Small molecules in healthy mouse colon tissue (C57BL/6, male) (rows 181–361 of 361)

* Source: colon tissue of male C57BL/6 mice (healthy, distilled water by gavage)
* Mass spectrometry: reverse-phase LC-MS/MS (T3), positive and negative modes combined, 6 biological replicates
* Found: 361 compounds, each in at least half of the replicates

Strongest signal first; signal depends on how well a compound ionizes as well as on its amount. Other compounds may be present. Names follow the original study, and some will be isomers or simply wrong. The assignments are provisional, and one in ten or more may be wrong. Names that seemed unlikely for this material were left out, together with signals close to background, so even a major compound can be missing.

Molecule,Seen in
Glu-Gln,6/6
1-Methyladenosine,6/6
Serine,6/6
FMN,6/6
Indole-3-acetic acid,6/6
3-Hydroxyisovaleric acid,6/6
DG 18:1_18:1,6/6
PC O-16:0/18:1,6/6
N-Acetylvaline,6/6
3-Hydroxydecanoic acid,6/6
N-Acetylthreonine,6/6
Cysteine,6/6
Aconitic acid,6/6
CAR 12:0,6/6
CAR 14:1,6/6
Ser-Trp,6/6
Ser-Phe,6/6
Citrulline,6/6
Arg-Glu,6/6
Glu-Asn,6/6
Glu-Ser,6/6
Pro-Thr,6/6
LPC 18:1,6/6
5-Methylcytidine,6/6
CDP-ethanolamine,6/6
Pro-Leu,6/6
Oleoyl ethanolamide,6/6
gamma-Glu-Gln,6/6
N-Acetylphenylalanine,6/6
Glycine,6/6
Asn-Lys,6/6
PC 16:0_22:6,6/6
Ergothioneine,6/6
PC O-16:0/20:4,6/6
Ribose,6/6
Pro-Gly,6/6
LPC 16:1,6/6
CAR 10:0,6/6
5-Methyluridine,6/6
Thymidine,6/6
CAR 18:2,6/6
MG 22:6,6/6
Pyruvic acid,6/6
3-Hydroxyoctanoic acid,6/6
Hippuric acid,6/6
Pyridoxal 5'-phosphate,6/6
Uridine,6/6
Hydroxyphenyllactic acid,6/6
Pro-Phe,6/6
Glycolic acid,6/6
3-Hydroxy-3-methylglutaric acid,6/6
Ile-Phe,6/6
Gly-Phe,6/6
CAR 16:0,6/6
MG 18:1,6/6
LPC P-16:0,6/6
Ala-Trp,6/6
2-Hydroxy-3-methylbutyric acid,6/6
"3-Hydroxy-7,12-dioxocholanoic acid",6/6
LPC 20:2,6/6
Cystathionine,6/6
N-Acetylaspartic acid,6/6
4-Pyridoxic acid,6/6
Gly-Trp,6/6
cAMP,6/6
Glu-Thr,6/6
CAR 14:0,6/6
Ala-Glu,6/6
Taurolithocholic acid,6/6
Phe-Met,6/6
Isovaleric acid,6/6
Anthranilic acid,6/6
Itaconic acid,6/6
Biotin,6/6
Orotic acid,6/6
Asn-Tyr,6/6
Deoxyguanosine,6/6
Val-Tyr,6/6
Urocanic acid,6/6
Phe-Gly,6/6
Pyridoxal,6/6
MG 16:0,6/6
Gly-Tyr,6/6
Deoxyadenosine,6/6
Succinic acid,6/6
Murideoxycholic acid,6/6
Glu-Pro,6/6
Stearoyl ethanolamide,6/6
UDP-galactose,6/6
Leu-Asn,6/6
ADP-ribose,6/6
Leu-Gly,6/6
4-Hydroxybenzoic acid,6/6
gamma-Glu-Val,6/6
Palmitoylethanolamide,6/6
Glu-Ala,6/6
Leu-Glu,6/6
Cer 18:1;O2/16:0,6/6
MG 18:2,6/6
Glu-Gly,6/6
Gly-Pro,6/6
Serotonin,6/6
p-Cresol sulfate,6/6
Thiamine monophosphate,6/6
Malonic acid,6/6
Desmosterol,6/6
Methionine sulfoxide,6/6
Thr-Glu,6/6
Gly-Leu,6/6
PE 18:0_18:2,6/6
Val-Pro,6/6
Biopterin,6/6
Lys-Glu,6/6
N-Acetyltyrosine,6/6
MG 20:4,6/6
Ala-Leu,6/6
Xanthurenic acid,6/6
LPC 14:0,6/6
Thr-Phe,6/6
Phe-Gln,6/6
PC 16:0_20:4,6/6
Allantoin,6/6
Thr-His,6/6
Corticosterone,6/6
Ureidopropionic acid,6/6
Retinol,6/6
Phe-Thr,6/6
His-Leu,6/6
2-Hydroxyisobutyric acid,6/6
Deoxycytidine,6/6
Pro-Val,6/6
dTMP,6/6
GlcCer 18:1;O2/16:0,6/6
Glu-Phe,6/6
CMP,6/6
N-Acetyltryptophan,6/6
Phe-Ser,6/6
FA 18:1,6/6
CAR 6:0,6/6
Ala-Phe,6/6
Lys-Ala,6/6
Acetoacetic acid,6/6
Leu-Ala,6/6
gamma-Glu-Cys,6/6
Val-Val,6/6
Ser-Arg,6/6
Indolelactic acid,6/6
Asp-Pro,6/6
His-Phe,6/6
Leu-Ile,6/6
Phe-Val,6/6
Phe-Phe,6/6
Phenylacetylglycine,6/6
5-Aminopentanoic acid,6/6
Asn-Ile,6/6
Ketoleucine,6/6
Gln-Leu,6/6
N-Acetyllysine,6/6
Phe-Pro,6/6
2-Oxoglutaric acid,6/6
Glutamine,6/6
Arg-Ile,6/6
Gln-Phe,6/6
Pro-Glu,6/6
Lys-Ile,6/6
N8-Acetylspermidine,6/6
Phe-His,6/6
5-Hydroxyindoleacetic acid,6/6
Ser-Leu,6/6
Asn-Trp,6/6
Ala-Pro,6/6
Isolithocholic acid,6/6
Pro-Asn,5/6
2-Hydroxybutyric acid,6/6
Ile-Ala,6/6
Val-Phe,6/6
Ala-Gln,6/6
dCMP,4/6
Glycerophosphoethanolamine,5/6
dUMP,5/6
Lys-Pro,3/6